**Phytosphingosine**

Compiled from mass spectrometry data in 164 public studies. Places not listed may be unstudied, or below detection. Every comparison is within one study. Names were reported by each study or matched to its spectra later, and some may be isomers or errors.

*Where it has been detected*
- feces (Mus musculus) | 26 studies
- feces (Homo sapiens) | 14 studies
- cecal contents (Mus musculus) | 6 studies
- leaf (Arabidopsis thaliana) | 4 studies
- colon contents (Mus musculus) | 4 studies
- feces (Bos taurus) | 3 studies
- liver (Mus musculus) | 3 studies
- feces (Rattus norvegicus) | 3 studies
- cultured cells (Saccharomyces cerevisiae) | 3 studies
- cecal contents (Gallus gallus) | 2 studies
- intestinal contents (Mus musculus) | 2 studies
- brain (Mus musculus) | 2 studies
- grain (Oryza sativa) | 2 studies
- leaf (Solanum lycopersicum) | 2 studies
- mycelium (Acrophialophora levis) | 1 study
- leaf (Amaranthus caudatus) | 1 study
- seed (Amaranthus caudatus) | 1 study
- leaf (Amaranthus cruentus) | 1 study
- seed (Amaranthus cruentus) | 1 study
- leaf (Amaranthus hypochondriacus) | 1 study
- seed (Amaranthus hypochondriacus) | 1 study
- leaf (Arabidopsis thaliana with Botrytis cinerea) | 1 study
- whole plant (Arabidopsis thaliana) | 1 study
- leaf (Arabidopsis thaliana with Pseudomonas syringae) | 1 study
- mycelium (Aspergillus fumigatus) | 1 study
- fruiting body (Auricularia heimuer) | 1 study
- taproot (Beta vulgaris) | 1 study
- jejunum (Bos grunniens) | 1 study
- jejunum (Bos grunniens with Escherichia coli) | 1 study
- jejunum (Bos grunniens with Escherichia coli with Pediococcus pentosaceus) | 1 study
- rectal contents (Bos taurus) | 1 study
- rumen fluid (Bos taurus) | 1 study
- cultured cells (Candida albicans) | 1 study
- cultured cells (Candida glabrata) | 1 study
- rectal contents (Capra hircus) | 1 study
- feces (Cervus elaphus) | 1 study
- leaf (Chimonobambusa quadrangularis) | 1 study
- pistil (Clematis) | 1 study
- mycelium (Cytospora chrysosperma) | 1 study
- tuber (Dioscorea polystachya) | 1 study
- carcass (Drosophila melanogaster) | 1 study
- feces (Felis catus) | 1 study
- root (Fragaria x ananassa) | 1 study
- mycelium (Fusarium oxysporum) | 1 study
- jejunal contents (Gallus gallus) | 1 study
- tuber (Gastrodia elata with Heyndrickxia coagulans) | 1 study
- mycelium (Glomerella cingulata) | 1 study
- root (Glycine max) | 1 study
- HEK293 cells (Homo sapiens) | 1 study
- nasal cavity (Homo sapiens) | 1 study
- colostrum (Homo sapiens) | 1 study
- blood serum (Homo sapiens) | 1 study
- blood plasma (Homo sapiens) | 1 study
- skin fibroblasts (Homo sapiens) | 1 study
- bronchial epithelial lining fluid (Homo sapiens) | 1 study
- sputum (Homo sapiens) | 1 study
- Ramos cells (Homo sapiens) | 1 study
- PC-3M cells (Homo sapiens) | 1 study
- skin (Homo sapiens) | 1 study
- patient-derived xenograft tumor (Homo sapiens with Mus musculus) | 1 study
- breast tumor (Homo sapiens) | 1 study
- meconium (Homo sapiens) | 1 study
- leukocytes (Homo sapiens) | 1 study
- oropharynx (Homo sapiens) | 1 study
- MCF-7 cells (Homo sapiens) | 1 study
- glioblastoma xenograft (Homo sapiens with Mus musculus) | 1 study
- pancreas (Homo sapiens) | 1 study
- Panc 10.05 cells (Homo sapiens) | 1 study
- leaf (Kandelia obovata) | 1 study
- colon (Macaca fascicularis) | 1 study
- flower bud (Malus domestica) | 1 study
- leaf (Medicago truncatula) | 1 study
- seed (Medicago truncatula) | 1 study
- intestinal contents (Micropterus salmoides) | 1 study
- duodenal contents (Mus musculus) | 1 study
- jejunal contents (Mus musculus) | 1 study
- ileal contents (Mus musculus) | 1 study
- feces (Mus musculus with Romboutsia ilealis) | 1 study
- MSIE cells (Mus musculus) | 1 study
- gastrocnemius muscle (Mus musculus) | 1 study
- colon (Mus musculus) | 1 study
- gut contents (Mus musculus) | 1 study
- prostate (Mus musculus) | 1 study
- placenta (Mus musculus) | 1 study
- cerebral cortex (Mus musculus) | 1 study
- embryonic fibroblasts (Mus musculus) | 1 study
- striatum (Mus musculus) | 1 study
- heart (Mus musculus) | 1 study
- quadriceps muscle (Mus musculus) | 1 study
- leaf (Nicotiana benthamiana) | 1 study
- leaf (Nicotiana tabacum) | 1 study
- feces (Ovis aries) | 1 study
- rumen contents (Ovis aries) | 1 study
- root (Paeonia lactiflora) | 1 study
- rhizome (Paris fargesii) | 1 study
- rhizome (Paris forrestii) | 1 study
- rhizome (Paris polyphylla) | 1 study
- rhizome (Paris polyphylla var. yunnanensis) | 1 study
- mycelium (Penicillium italicum) | 1 study
- leaf (Piper sarmentosum) | 1 study
- flower (Piper sarmentosum) | 1 study
- fruit (Piper sarmentosum) | 1 study
- root (Piper sarmentosum) | 1 study
- stem (Piper sarmentosum) | 1 study
- leaf (Populus deltoides) | 1 study
- phloem (Populus deltoides) | 1 study
- root (Prunus mume with Prunus persica) | 1 study
- root (Prunus mume) | 1 study
- cecal content (Rattus norvegicus) | 1 study
- intestinal contents (Rattus norvegicus) | 1 study
- flower (Salix songarica) | 1 study
- leaf (Salix songarica) | 1 study
- root tip (Solanum lycopersicum) | 1 study
- fruit (Solanum lycopersicum) | 1 study
- tuber (Solanum tuberosum) | 1 study
- shoot (Solanum tuberosum) | 1 study
- seed (Sorghum bicolor) | 1 study
- feces (Sus scrofa) | 1 study
- cecal content (Sus scrofa) | 1 study
- colon contents (Sus scrofa) | 1 study
- blood serum (Sus scrofa) | 1 study
- heart (Sus scrofa) | 1 study
- fruiting body (Tremella fuciformis) | 1 study
- anther (Triticum aestivum with Fusarium graminearum) | 1 study
- mycelium (Verticillium dahliae) | 1 study
- cane (Vitis vinifera) | 1 study
- leaf (Vitis vinifera) | 1 study
- leaf (Zea mays) | 1 study
- pasture forage (microbial community) | 1 study
- compost (microbial community with Agaricus bisporus) | 1 study

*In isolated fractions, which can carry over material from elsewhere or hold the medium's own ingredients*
- fruit, extracellular vesicles (Hippophae rhamnoides) | 1 study
- cultured cells, culture medium (Saccharomyces cerevisiae) | 1 study
- cultured cells, culture medium (Saccharomyces cerevisiae with Weissella confusa) | 1 study
- cultured cells, culture medium (Weissella confusa) | 1 study

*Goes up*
- colonic contents of male C57BL/6 mice | DSS-induced colitis vs healthy | 2.7x (n=8)
- culture supernatant of Saccharomyces cerevisiae F23 | Weissella confusa-conditioned medium vs fresh YPDM | 2x (n=3)
- embryos of developing Juglans mandshurica fruit | 50 vs 30 days after pollination | 2.4x (n=3)
- feces of mice | control purified diet vs chow | 6.5x (n=5)
- colonic feces of BALB/c recipient mice 14 days after allogeneic transplantation | acute GVHD (bone marrow plus T cells) vs bone marrow only transplant | 3.1x (n=6)
- mature unmilled grains of Asian rice (Oryza sativa) varieties | black rice varieties vs brown rice varieties | 1.8x (n=4)
- mature unmilled grains of Asian rice (Oryza sativa) varieties | black rice varieties vs red rice varieties | 1.5x (n=24)
- developing grains of Sorghum bicolor 32 days after flowering | glutinous cultivar GJH1 vs non-glutinous cultivar BTx623 | 6.3x (n=3)

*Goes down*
- blood plasma of adult Chinchilla rabbits | Nitroproston vs saline vehicle, 2 min after injection | 2.8x (n=6)
- blood plasma of adult Chinchilla rabbits | Nitroproston vs saline vehicle, 4 min after injection | 1.9x (n=6)
- blood plasma of adult Chinchilla rabbits | Nitroproston vs saline vehicle, 6 min after injection | 3.1x (n=6)
- blood plasma of adult Chinchilla rabbits | Nitroproston vs saline vehicle, 8 min after injection | 3.1x (n=6); this study has 3 more such comparisons
- culture supernatant of Saccharomyces cerevisiae F23 vs culture supernatant of Weissella confusa AR1038 grown in YPDM, filter-sterilized | after vs before S. cerevisiae F23 cultivation in Weissella-conditioned medium | 2.4x (n=3)
- embryos of developing Juglans mandshurica fruit | 70 vs 30 days after pollination | 4.6x (n=3)
- embryos of developing Juglans mandshurica fruit | 90 vs 30 days after pollination | 9.7x (n=3)
- feces of mice | non-absorbable antibiotics vs saline, both after total lung irradiation | 6.7x (n=6)
- infiltrated local rosette leaves of 4-5-week-old Arabidopsis thaliana Col-0 plants | avirulent Psm avrRpm1 vs mock infiltration (48 h), local leaves | 7.4x (n=6)
- infiltrated local rosette leaves of 4-5-week-old Arabidopsis thaliana Col-0 plants | virulent Psm ES4326 vs mock infiltration (48 h), local leaves | 1.7x (n=6)
- leaves of 2-month-old greenhouse-grown Amaranthus cruentus plants | cultivar Hopi Red Dye vs Golden Giant | 2.2x (n=3)
- human nasal cavity swabs | depression vs healthy | 2.1x (n=40)
- taproots of greenhouse-grown sugarbeet (Beta vulgaris) plants | 120 d storage at 5 °C vs at harvest | 1.8x (n=6)
- taproots of greenhouse-grown sugarbeet (Beta vulgaris) plants | 120 d storage at 12 °C vs at harvest | 1.7x (n=6)
- tubers of 'Tiegun' yam (Dioscorea polystachya) | 150 vs 90 days after planting | 1.5x (n=6)
- tubers of 'Tiegun' yam (Dioscorea polystachya) | 180 vs 90 days after planting | 1.9x (n=6)

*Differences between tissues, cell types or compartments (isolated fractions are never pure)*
- Mus musculus | colonic vs duodenal contents, control mice | 3x higher (n=6)